## 4-Hydroxyphenylacetylglycine

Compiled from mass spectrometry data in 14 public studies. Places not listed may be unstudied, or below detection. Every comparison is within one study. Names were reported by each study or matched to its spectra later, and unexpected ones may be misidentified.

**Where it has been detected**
- urine (Homo sapiens) — 2 studies
- blood serum (Sus scrofa) — 2 studies
- milk (Bos taurus) — 1 study
- blood plasma (Canis lupus familiaris) — 1 study
- blood serum (Homo sapiens) — 1 study
- feces (Homo sapiens) — 1 study
- blood plasma (Homo sapiens) — 1 study
- blood serum (Moschus berezovskii) — 1 study
- cecal contents (Mus musculus) — 1 study
- blood serum (Mus musculus) — 1 study
- blood serum (Rattus norvegicus) — 1 study
- ileal contents (Sus scrofa) — 1 study